DG 34:0

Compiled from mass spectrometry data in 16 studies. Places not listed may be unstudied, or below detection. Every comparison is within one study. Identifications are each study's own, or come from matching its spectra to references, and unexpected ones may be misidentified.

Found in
- skeletal muscle (Homo sapiens): 1 study
- heart left ventricle (Homo sapiens): 1 study
- neuroblastoma PDX-derived organoid cells (Homo sapiens): 1 study
- breast milk (Homo sapiens): 1 study
- blood plasma (Homo sapiens): 1 study
- OVCAR-8 cells (Homo sapiens): 1 study
- gastrocnemius muscle (Mus musculus): 1 study
- liver (Mus musculus): 1 study
- C2C12 cells (Mus musculus): 1 study
- heart (Mus musculus): 1 study
- inner ear (Mus musculus): 1 study
- brown adipose tissue (Mus musculus): 1 study
- cultured cells (Mycolicibacterium smegmatis): 1 study
- cultured cells (Saccharomyces cerevisiae): 1 study

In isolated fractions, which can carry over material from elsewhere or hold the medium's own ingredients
- brain, synaptic junctions (Mus musculus): 1 study
- hepatocytes, lipid droplets (Mus musculus): 1 study